== Chonglouoside SL-12 ==

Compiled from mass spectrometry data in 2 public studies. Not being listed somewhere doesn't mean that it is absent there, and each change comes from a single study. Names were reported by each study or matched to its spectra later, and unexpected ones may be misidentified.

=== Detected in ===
  rhizome (Paris fargesii): 1 study
  rhizome (Paris polyphylla): 1 study
  rhizome (Paris polyphylla var. yunnanensis): 1 study